# Metabolites in roots of field-grown Blue Moon alfalfa (Medicago sativa) in September

Roots of the alfalfa cultivar Blue Moon were collected in September from a field on saline-alkali soil in northeast China, when the soil was at 20 °C. This sampling is the warm-season baseline for the later cold and freezing samplings. Blue Moon is a non-fall-dormant cultivar that is sensitive to saline-alkali conditions. Root extracts were profiled by untargeted hydrophilic-interaction LC-MS in negative ion mode.

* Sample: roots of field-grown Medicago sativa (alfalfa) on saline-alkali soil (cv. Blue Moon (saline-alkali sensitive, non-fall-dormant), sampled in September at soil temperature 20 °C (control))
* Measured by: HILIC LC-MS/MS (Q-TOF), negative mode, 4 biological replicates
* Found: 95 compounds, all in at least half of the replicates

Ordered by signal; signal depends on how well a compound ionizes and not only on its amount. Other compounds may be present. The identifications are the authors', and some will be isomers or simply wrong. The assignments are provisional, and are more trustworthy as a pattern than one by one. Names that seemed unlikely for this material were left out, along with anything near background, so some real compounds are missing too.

* FA 18:1;O3
* 13-HOTrE
* 9,10-DiHOME
* 9-HOTrE
* 7,4'-Dihydroxyflavone
* 12,13-DiHOME
* 9-HODE
* Uridine
* Gluconic acid
* Azelaic acid
* Glucose
* Soyasaponin I
* Protocatechuic acid
* Isoliquiritin
* Soyasapogenol B + dHex + Hex + HexA + malonyl
* LPC 16:0
* Jasmonic acid
* Coumestrol
* Soyasaponin Ba
* LPE 16:0
* Ala-Ile
* Guanosine
* Ile-Ile
* Medicagenic acid malonylhexoside
* Histidine
* Threonic acid
* Malonic acid
* Gly-Ile
* Tyrosine
* FA 18:2;O
* Arginine
* Malic acid
* LPC 18:2
* Glutamine
* Abscisic acid
* MGMG 18:2
* Formononetin
* Liquiritigenin
* Succinic acid
* PI 34:2
* DGMG 18:3
* Medicagenic acid + O-HexA, O-Pen-dHex-Pen
* Salicylic acid
* Pinitol
* Medicagenic acid hexoside
* Medicagenic acid glucuronide
* Ala-Phe
* 4-Hydroxycinnamic acid
* cis-Aconitic acid
* Apigenin
* Proline
* MGMG 18:3
* Guanine
* Palmitic acid
* Isoliquiritigenin
* Cytidine
* Phenylalanine
* LPC 18:1
* Glucose 6-phosphate
* Xanthine
* Ketoleucine
* Methionine
* Riboflavin
* Bayogenin
* Cinnamic acid
* Glyceric acid
* LPE 18:1
* Stachyose
* Glutamic acid
* Ononin
* PG 34:3
* LPC 18:3
* Adenine
* Serine
* Threonine
* Xanthosine
* S-Adenosylhomocysteine
* PI 36:5
* PI 36:4
* Pantothenic acid
* Ferulic acid
* 5'-Methylthioadenosine
* Nicotinic acid
* Isoleucine
* Anthranilic acid
* PE 36:3
* Indole-3-acetic acid
* PG 34:1
* PE 34:2
* PG 36:4
* Pyroglutamic acid
* Tryptophan
* PE 36:2
* Pipecolic acid
* PG 36:3

Oxidized C18 fatty acids lead the list, including trihydroxy-octadecenoic acid, hydroxy-octadecatrienoic acids and both DiHOMEs. Compounds of the legume isoflavonoid pathway (7,4'-dihydroxyflavone, isoliquiritin, liquiritigenin, formononetin, coumestrol) and triterpene saponins typical of Medicago (soyasaponins, medicagenic acid glycosides) are also prominent. Negative-mode signal depends on how readily each compound ionizes as well as on its amount.